## Negative-mode targeted lipid profile of control-shRNA 786-O renal carcinoma xenografts in NSG mice

Human 786-O clear cell renal cell carcinoma cells carrying a non-targeting control shRNA were grown as subcutaneous tumours in immunodeficient NSG mice. These tumours were harvested and profiled with a targeted lipid panel. They are the baseline for a study of fumarate hydratase, the TCA-cycle enzyme that turns fumarate into malate. Losing this enzyme lets fumarate build up, and the study links that build-up to resistance to ferroptosis, an iron-dependent cell death driven by peroxidation of membrane phospholipids.

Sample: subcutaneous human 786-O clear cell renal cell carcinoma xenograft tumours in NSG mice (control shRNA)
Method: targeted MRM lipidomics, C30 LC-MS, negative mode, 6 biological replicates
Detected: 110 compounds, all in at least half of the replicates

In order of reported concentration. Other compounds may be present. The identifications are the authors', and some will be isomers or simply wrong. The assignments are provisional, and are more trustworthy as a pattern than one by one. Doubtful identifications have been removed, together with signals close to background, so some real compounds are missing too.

PC 16:0_18:2
PC 16:0_18:1
PC 16:0_16:1
PA 18:0_18:1
PC 16:0_16:0
PE O-18:1_18:2
PE O-16:1_20:4
Lactic acid
PE 18:0_18:2
PA 18:0_22:6
PE O-16:1_18:1
PE 18:1_18:2
PA 18:0_22:4
PE O-18:1_20:4
PC 16:1_18:1
PA 18:0_22:5
FA 18:1
PC 15:0_16:0
PC 16:1_18:2
PE O-18:1_18:1
PE 16:0_18:2
PE 18:0_20:4
FA 18:2
PA 18:1_18:2
PE 16:0_18:1
PA 18:0_20:3
Palmitic acid
PC 14:0_18:1
PA 18:1_22:6
PA 16:0_16:1
FA 22:6
PE O-16:1_22:6
2-Hydroxystearic acid
PC 16:0_18:3
PC 16:0_22:6
FA 20:5
PE 16:0_22:6
PA 16:0_18:0
PC 15:0_18:0
2-Hydroxypalmitic acid
PI 18:0_20:3
LPI 18:0
PE 18:0_22:6
PC 18:1_20:4
PA 16:0_16:0
FA 20:4
PI 18:1_20:4
Myristic acid
PE O-16:0_18:2
FA 22:4
FA 16:1
PE O-18:1_22:6
PE 18:1_22:6
PE 18:0_22:4
PE O-18:0_20:4
PE O-18:1_22:4
FA 20:1
PS 18:1_18:1
PC 18:2_22:6
PA 16:0_20:4
PE 16:0_22:4
Lignoceric acid
FA 22:1
LPS 18:0
PI 16:0_16:0
PE O-16:0_18:1
Pentadecanoic acid
FA 24:1
Heptadecanoic acid
Lauric acid
FA 18:2;O
PE 18:0_22:5
FA 20:2
PE 16:0_16:0
PI 18:1_20:3
PC 16:0_22:4
PS 16:0_22:6
PS 18:0_22:4
LPI 16:0
PE 18:0_20:3
PC 18:1_22:5
Behenic acid
FA 20:3
Arachidic acid
CerP 18:1;O2/16:0
FA 18:3
LPI 18:2
FA 22:5
LPS 16:0
LPS 18:1
LPI 20:4
PE 18:0_20:2
PE 16:0_22:5
PS 18:1_22:6
LPI 18:1
CerP 18:1;O2/24:0
PS 16:0_20:4
LPG 18:1
CerP 18:1;O2/18:0
LPS 20:4
12-HETE
LPS 22:6
LPG 18:0
LPA 16:0
LPG 16:0
LPA 20:4
15-HETE
5-HETE
TXB2
Prostaglandin F2alpha

Palmitoyl-containing phosphatidylcholines, mainly PC 16:0_18:2 and PC 16:0_18:1, lead the list. Ether-linked PE species carrying arachidonate or linoleate are also prominent, and these polyunsaturated phospholipids are the usual substrates of ferroptotic peroxidation. The tumours contain mouse stromal and blood-derived cells as well as the human cancer cells, so the lipids come from a mix of species and cell types.